Title: 3-Bromopyruvate versus water vehicle in human Hep-G2 cells: polar metabolites (HILIC, negative mode)

Hep-G2 human hepatoblastoma cells were exposed for 2 h to 3-bromopyruvic acid at a concentration that lowers viability by about 10%, or to the water it was dissolved in. 3-Bromopyruvate is a reactive alkylating analogue of pyruvate that inhibits glycolytic enzymes such as GAPDH and hexokinase 2 and reacts with thiols such as glutathione. Polar metabolites were extracted from the cells and measured by HILIC LC-MS in negative ion mode.

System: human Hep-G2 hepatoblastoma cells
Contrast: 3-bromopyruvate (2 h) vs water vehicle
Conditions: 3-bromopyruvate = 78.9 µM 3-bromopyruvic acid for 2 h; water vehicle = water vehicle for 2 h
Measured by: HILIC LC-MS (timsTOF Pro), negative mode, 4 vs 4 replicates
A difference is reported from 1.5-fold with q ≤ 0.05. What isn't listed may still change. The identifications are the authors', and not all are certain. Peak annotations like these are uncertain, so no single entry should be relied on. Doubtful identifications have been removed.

Of 13 compounds compared, none was higher and 3 lower in “3-bromopyruvate” than in “water vehicle”.

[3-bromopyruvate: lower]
Metabolite,Fold change
Glutathione disulfide,9.7×
Glu-Phe,2.4×
Pantothenic acid,1.9×

Oxidized glutathione falls most strongly, which fits the thiol reactivity of 3-bromopyruvate. A similar overall shift is seen in cells given FCCP, menadione or phenanthrenequinone, so it may reflect a general mitochondrial or redox stress response and not one specific to this drug.